**Methyl dodecanoate**

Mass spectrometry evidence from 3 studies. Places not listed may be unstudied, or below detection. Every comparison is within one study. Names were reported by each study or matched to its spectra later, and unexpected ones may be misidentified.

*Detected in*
  sebum (Homo sapiens)	1 study
  cheese (Ovis aries with Penicillium roqueforti)	1 study

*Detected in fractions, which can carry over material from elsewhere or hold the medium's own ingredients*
  adipocytes, culture medium (Mus musculus)	1 study

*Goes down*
  Zeb1 overexpression vs control, in adipocytes after co-culture with breast cancer cells — culture medium of mouse 3T3-derived cancer-associated adipocytes previously co-cultured with EO771 breast cancer cells — 1.8x (n=6)
  Zeb1 overexpression vs control — culture medium of mouse 3T3-derived adipocytes previously co-cultured with EO771 breast cancer cells — 1.8x (n=3)
  Zeb1 overexpression vs control, both with A939572 — culture medium of mouse 3T3-derived adipocytes previously co-cultured with EO771 breast cancer cells — 1.7x (n=3)